**Annotated secondary metabolites in unpeeled crown root of kava (Piper methysticum)**

Whole crown root pieces, with peel intact, were taken from dried, mature kava plants of the Loa Leka cultivar from Fiji. Powdered tissue was extracted in ethanol and profiled by reverse-phase LC-MS in negative ion mode. The kava plant makes kavalactones, the arylpyrones linked to its calming effect, together with flavokawain chalcones and various cinnamic acid derivatives.

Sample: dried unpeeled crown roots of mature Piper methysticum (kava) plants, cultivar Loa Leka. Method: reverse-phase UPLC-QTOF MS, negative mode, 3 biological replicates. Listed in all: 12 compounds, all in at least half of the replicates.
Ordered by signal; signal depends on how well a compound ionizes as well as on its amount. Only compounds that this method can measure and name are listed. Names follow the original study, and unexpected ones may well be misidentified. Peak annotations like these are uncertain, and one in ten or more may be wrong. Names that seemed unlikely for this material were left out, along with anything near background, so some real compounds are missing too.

rank	name
1	Flavokawain B
2	Flavokawain A
3	11-Hydroxy-12-methoxydihydrokawain
4	Bornyl ferulate
5	Bornyl caffeate
6	3,4-Methylenedioxycinnamic acid
7	Methysticin
8	Dihydromethysticin
9	Phenylacetic acid
10	Bornyl p-coumarate
11	Cinnamic acid
12	Dihydrokavain

Flavokawains B and A lead the list, with 11-hydroxy-12-methoxydihydrokawain and bornyl ferulate close behind. Annotations rest on accurate mass only, so individual isomeric kavalactone assignments should be treated as tentative.